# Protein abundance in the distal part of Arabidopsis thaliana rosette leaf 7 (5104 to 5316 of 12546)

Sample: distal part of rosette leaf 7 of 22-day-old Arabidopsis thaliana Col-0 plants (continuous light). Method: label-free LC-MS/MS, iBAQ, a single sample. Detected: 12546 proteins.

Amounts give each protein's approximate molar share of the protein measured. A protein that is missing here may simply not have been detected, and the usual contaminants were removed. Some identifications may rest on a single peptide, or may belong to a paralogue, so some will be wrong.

| gene | description | share (ppm) |
| --- | --- | --- |
| KELP | RNA polymerase II transcriptional coactivator KELP | 8.7 |
| HDA15 | Histone deacetylase 15 | 8.7 |
| At1g47640 | BOS complex subunit TMEM147 | 8.7 |
| At3g54570 | (thale cress) hypothetical protein | 8.7 |
| AIP1-1 | Actin-interacting protein 1-1 | 8.7 |
| At3g07660 | Flocculation protein (DUF1296) | 8.7 |
| MAPDA | N6-mAMP deaminase | 8.7 |
| LST8-1 | Target of rapamycin complex subunit LST8-1 | 8.7 |
| VIP1 | Transcription factor VIP1 | 8.7 |
| HIPL1 | HIPL1 protein | 8.7 |
| AT5G43100 |  | 8.7 |
| REP | Rab escort protein 1 | 8.7 |
| GT-2 | Trihelix transcription factor GT-2 | 8.7 |
| NDB2 | External alternative NAD(P)H-ubiquinone oxidoreductase B2, mitochondrial | 8.7 |
| At3g51250 | Senescence/dehydration-associated protein At3g51250 | 8.7 |
| FPS2 | Farnesyl pyrophosphate synthase 2 | 8.7 |
| At1g28540 | (thale cress) hypothetical protein | 8.7 |
| At4g30600 | AT4g30600/F17I23_60 | 8.7 |
| At2g31060 | Putative GTP-binding protein | 8.7 |
| SPPL3 | Signal peptide peptidase-like 3 | 8.7 |
| AT3G13000 |  | 8.7 |
| At1g64760 | Glucan endo-1,3-beta-glucosidase 8 | 8.7 |
| AT3G06670 |  | 8.7 |
| At2g27260 | (thale cress) hypothetical protein | 8.7 |
| SFP1 | Sugar transporter ERD6-like 17 | 8.7 |
| CBSDUF6 | DUF21 domain-containing protein At4g33700 | 8.7 |
| PRN2 | Pirin-like protein 2 | 8.6 |
| GAUT11 | Hexosyltransferase GAUT11 | 8.6 |
| At5g44660 | Uncharacterized protein | 8.6 |
| AT1G25211 |  | 8.6 |
| At4g24130 | (thale cress) hypothetical protein | 8.6 |
| At3g24040 | Glycosyltransferase | 8.6 |
| PP2A2 | Serine/threonine-protein phosphatase PP2A-2 catalytic subunit | 8.6 |
| At5g42720 | Beta-1,3-glucanase-like protein | 8.6 |
| At2g20330 | At2g20330/F11A3.12 | 8.6 |
| PREP2 | Presequence protease 2, chloroplastic/mitochondrial | 8.6 |
| ELP4 | Elongator complex protein 4 | 8.6 |
| PDV2 | Plastid division protein PDV2 | 8.6 |
| CCB2 | Protein COFACTOR ASSEMBLY OF COMPLEX C SUBUNIT B CCB2, chloroplastic | 8.6 |
| At4g27900 | CCT motif family protein | 8.6 |
| UGD1 | UDP-glucose 6-dehydrogenase 1 | 8.6 |
| 2ODDC23.1 | Homoarginine-6-hydroxylase 2-ODD-C23.1 | 8.6 |
| At2g30720 | Uncharacterized protein At2g30720 | 8.6 |
| COG8 | Conserved oligomeric Golgi complex subunit 8 | 8.6 |
| GRIP | Protein GRIP | 8.6 |
| At5g51140 | RNA pseudouridine synthase 7 | 8.6 |
| TMK3 | Receptor-like kinase TMK3 | 8.6 |
| AHP3 | Histidine-containing phosphotransfer protein 3 | 8.6 |
| At1g53645 | Uncharacterized protein At1g53645 | 8.6 |
| JOX2 | Jasmonate-induced oxygenase 2 | 8.6 |
| MOR1 | Protein MOR1 | 8.6 |
| AT5G54870 |  | 8.6 |
| ALA11 | Probable phospholipid-transporting ATPase 11 | 8.6 |
| At1g78010 | TrmE-type G domain-containing protein | 8.6 |
| ELD1 | Glycosyltransferase-like KOBITO 1 | 8.6 |
| NIC1 | Nicotinamidase 1 | 8.6 |
| CKL3 | Casein kinase 1-like protein 3 | 8.6 |
| At5g57950 | PDZ domain-containing protein | 8.6 |
| CYP40 | Peptidyl-prolyl cis-trans isomerase CYP40 | 8.5 |
| ChiC | Class V chitinase | 8.5 |
| BIM2 | Transcription factor BIM2 | 8.5 |
| OTU4 | OVARIAN TUMOR DOMAIN-containing deubiquitinating enzyme 4 | 8.5 |
| At3g07570 | Cytochrome b561 and DOMON domain-containing protein At3g07570 | 8.5 |
| ANTR1 | Sodium-dependent phosphate transport protein 1, chloroplastic | 8.5 |
| CUTA | Protein CutA, chloroplastic | 8.5 |
| RRP41L | Exosome complex component RRP41-like | 8.5 |
| PUB4 | U-box domain-containing protein 4 | 8.5 |
| At1g31410 | Uncharacterized protein At1g31410 | 8.5 |
| EFR | LRR receptor-like serine/threonine-protein kinase EFR | 8.5 |
| AT5G42150 |  | 8.5 |
| SYP122 | Syntaxin-122 | 8.5 |
| FKBP42 | Peptidyl-prolyl cis-trans isomerase FKBP42 | 8.5 |
| FTIP1 | FT-interacting protein 1 | 8.5 |
| At1g06960 | U2 small nuclear ribonucleoprotein B'' 2 | 8.5 |
| HCF107 | Protein high chlorophyll fluorescent 107 | 8.5 |
| MOS4 | Pre-mRNA-splicing factor SPF27 homolog | 8.5 |
| At1g21660 | AT1G21660 protein | 8.5 |
| GLCNAC1PUT2 | UDP-N-acetylglucosamine diphosphorylase 2 | 8.4 |
| PAGR | Protein PECTIC ARABINOGALACTAN SYNTHESIS-RELATED | 8.4 |
| At5g15870 | glucan endo-1,3-beta-D-glucosidase | 8.4 |
| AED1 | Aspartyl protease AED1 | 8.4 |
| RABG3D | Ras-related protein RABG3d | 8.4 |
| At3g44020 | Uncharacterized protein | 8.4 |
| SETH3 | Probable arabinose 5-phosphate isomerase | 8.4 |
| OEP24A | Outer envelope pore protein 24A, chloroplastic | 8.4 |
| At2g46140 | Desiccation-related protein At2g46140 | 8.4 |
| At3g59040 | Pentatricopeptide repeat-containing protein At3g59040 | 8.4 |
| MTERF8 | Transcription termination factor MTERF8, chloroplastic | 8.4 |
| SUMM2 | Disease resistance protein SUMM2 | 8.4 |
| At1g23460 | endo-polygalacturonase | 8.4 |
| VPS25 | Vacuolar protein sorting-associated protein 25 | 8.4 |
| CM2 | Chorismate mutase 2 | 8.4 |
| MPK16 | Mitogen-activated protein kinase 16 | 8.4 |
| UMK1 | Probable UMP-CMP kinase 1 | 8.4 |
| PMEI11 | Pectinesterase inhibitor 11 | 8.4 |
| UBP2 | Ubiquitin carboxyl-terminal hydrolase 2 | 8.4 |
| PAT13 | Probable protein S-acyltransferase 13 | 8.4 |
| VHA-a1 | V-type proton ATPase subunit a1 | 8.4 |
| RFC5 | Replication factor C subunit 5 | 8.4 |
| EMB260 |  | 8.4 |
| At4g26130 | AT4g26130/F20B18_240 | 8.4 |
| At3g22520 | DUF7081 domain-containing protein | 8.4 |
| APUM4 | Pumilio homolog 4 | 8.4 |
| At5g48840 | Pantoate--beta-alanine ligase | 8.4 |
| At2g36360 | AT2G36360 protein | 8.4 |
| PCMP-H68 | Pentatricopeptide repeat-containing protein At1g34160 | 8.3 |
| At4g38890 | tRNA-dihydrouridine(47) synthase [NAD(P)(+)]-like | 8.3 |
| At1g16790 | At1g16790 | 8.3 |
| REM19 | B3 domain-containing protein REM19 | 8.3 |
| OFUT9 | O-fucosyltransferase 9 | 8.3 |
| At5g14600 | tRNA (adenine(58)-N(1))-methyltransferase | 8.3 |
| At2g38870 | Protease inhibitor | 8.3 |
| VSR3 | Vacuolar-sorting receptor 3 | 8.3 |
| ABCC4 | ABC transporter C family member 4 | 8.3 |
| At3g23310 | non-specific serine/threonine protein kinase | 8.3 |
| SIK1 | Serine/threonine-protein kinase 1 | 8.3 |
| BGAL5 | Beta-galactosidase 5 | 8.3 |
| DPBF4 | ABSCISIC ACID-INSENSITIVE 5-like protein 3 | 8.3 |
| RPS17D | Small ribosomal subunit protein eS17w | 8.3 |
| At5g64160 | (thale cress) hypothetical protein | 8.3 |
| CKA3 | Casein kinase II subunit alpha-3 | 8.3 |
| CAMTA3 | Calmodulin-binding transcription activator 3 | 8.3 |
| CPK32 | Calcium-dependent protein kinase 32 | 8.3 |
| POT3 | Potassium transporter 3 | 8.2 |
| MSRB6 | Peptide methionine sulfoxide reductase B6 | 8.2 |
| At4g12230 | Maspardin | 8.2 |
| AT5G04750 |  | 8.2 |
| FRO7 | Ferric reduction oxidase 7, chloroplastic | 8.2 |
| At5g62280 | (thale cress) hypothetical protein | 8.2 |
| FKBP53 | Peptidyl-prolyl cis-trans isomerase FKBP53 | 8.2 |
| At1g73885 | AT-rich interactive domain protein | 8.2 |
| XYN1 | Endo-1,4-beta-xylanase 1 | 8.2 |
| At3g51510 | (thale cress) hypothetical protein | 8.2 |
| At4g12600 | Ribosomal protein L7Ae/L30e/S12e/Gadd45 family protein | 8.2 |
| BIR2 | Inactive LRR receptor-like serine/threonine-protein kinase BIR2 | 8.2 |
| XRN3 | 5'-3' exoribonuclease 3 | 8.2 |
| At5g55860 | WEB family protein At5g55860 | 8.2 |
| At3g03570 | (thale cress) hypothetical protein | 8.2 |
| At1g12500 | Probable sugar phosphate/phosphate translocator At1g12500 | 8.2 |
| TOM1 | Tobamovirus multiplication protein 1 | 8.2 |
| At2g41600 | Mitochondrial glycoprotein family protein | 8.2 |
| At3g05760 | AT3g05760/F10A16_5 | 8.2 |
| At5g56730 | Zinc protease PQQL-like | 8.2 |
| NRT3.1 | High-affinity nitrate transporter 3.1 | 8.2 |
| At5g19130 | GPI transamidase component family protein / Gaa1-like family protein | 8.2 |
| At4g12130 | Putative transferase At4g12130, mitochondrial | 8.2 |
| ABCI10 | ABC transporter I family member 10 | 8.1 |
| MSSP2 | Monosaccharide-sensing protein 2 | 8.1 |
| At1g09160 | Probable protein phosphatase 2C 5 | 8.1 |
| DGK7 | Diacylglycerol kinase 7 | 8.1 |
| BSK3 | Serine/threonine-protein kinase BSK3 | 8.1 |
| SLAH2 | S-type anion channel SLAH2 | 8.1 |
| CYP65 | Peptidyl-prolyl cis-trans isomerase CYP65 | 8.1 |
| SBT1.5 | Subtilisin-like protease SBT1.5 | 8.1 |
| NHX6 | Sodium/hydrogen exchanger 6 | 8.1 |
| FAO3 | Long-chain-alcohol oxidase FAO3 | 8.1 |
| MES16 | pFDCC methylesterase MES16 | 8.1 |
| AMT2 | Ammonium transporter 2 | 8.1 |
| emb1129 |  | 8.1 |
| At4g38370 | Phosphoglycerate mutase family protein | 8.1 |
| At1g63830 | PLAC8 family protein | 8.1 |
| At3g49601 | Pre-mRNA-splicing factor | 8.1 |
| At5g14450 | GDSL esterase/lipase At5g14450 | 8.1 |
| PER10 | Peroxidase 10 | 8.1 |
| ARC5 | Dynamin-like protein ARC5 | 8.1 |
| CK1 | Probable choline kinase 1 | 8.1 |
| At3g02650 | Small ribosomal subunit protein mS80 (rPPR6) | 8.1 |
| EXPA8 | Expansin-A8 | 8.1 |
| At3g09540 | Pectate lyase | 8 |
| POLA2 |  | 8 |
| At2g18940 | Pentatricopeptide repeat-containing protein At2g18940, chloroplastic | 8 |
| AT4G10030 |  | 8 |
| At4g21770 | RNA pseudouridine synthase 6, chloroplastic | 8 |
| SR | Serine racemase | 8 |
| At4g33120 | Uncharacterized protein | 8 |
| At2g42310 | Uncharacterized protein | 8 |
| GAUT10 | Probable galacturonosyltransferase 10 | 8 |
| AT5G47420 |  | 8 |
| LYM3 | LysM domain-containing GPI-anchored protein 3 | 8 |
| At4g40042 | Signal peptidase complex subunit 1 | 8 |
| At1g30540 | N-acetyl-D-glucosamine kinase | 8 |
| FPP4 | Filament-like plant protein 4 | 8 |
| RBG4 | Glycine-rich RNA-binding protein 4, mitochondrial | 8 |
| RPL35D | Large ribosomal subunit protein uL29w | 8 |
| GASA7 | Gibberellin-regulated protein 7 | 8 |
| At2g04410 | RPM1-interacting protein 4 (RIN4) family protein | 8 |
| HLP | Large ribosomal subunit protein uL14mz | 8 |
| RS2Z32 | Serine/arginine-rich splicing factor RS2Z32 | 8 |
| XDH1 | Xanthine dehydrogenase 1 | 8 |
| At4g27270 | Probable NAD(P)H dehydrogenase (quinone) FQR1-like 1 | 8 |
| AT5G05480 |  | 8 |
| MBD9 | Methyl-CpG-binding domain-containing protein 9 | 8 |
| At2g19870 | rRNA methyltransferase 1, mitochondrial | 7.9 |
| At1g67900 | BTB/POZ domain-containing protein At1g67900 | 7.9 |
| AT5G23200 |  | 7.9 |
| BGLU8 | Beta-glucosidase 8 | 7.9 |
| TCP21 | Transcription factor TCP21 | 7.9 |
| At1g62600 | Flavin-containing monooxygenase FMO GS-OX-like 4 | 7.9 |
| At5g53330 | (thale cress) hypothetical protein | 7.9 |
| At4g16695 | Transmembrane protein | 7.9 |
| ABCB1 | ABC transporter B family member 1 | 7.9 |
| URE | Urease | 7.9 |
| At1g02360 | Glycoside hydrolase family 19 catalytic domain-containing protein | 7.9 |
| At1g15060 | Alpha/beta hydrolase family protein | 7.9 |
| CERK1 | Chitin elicitor receptor kinase 1 | 7.9 |
| At4g26370 | Antitermination NusB domain-containing protein | 7.9 |
| At3g04930 | Probable transcription factor At3g04930 | 7.9 |
| CuAOgamma2 | Amine oxidase [copper-containing] gamma 2 | 7.9 |
| CBSDUFCH1 | Putative DUF21 domain-containing protein At3g13070, chloroplastic | 7.9 |
| At1g48090 | Calcium-dependent lipid-binding family protein | 7.9 |
| AT5G51410 |  | 7.9 |
| At1g75210 | Cytosolic IMP-GMP specific 5-nucleotidase, putative | 7.9 |
| RSZ22A | Serine/arginine-rich splicing factor RSZ22A | 7.9 |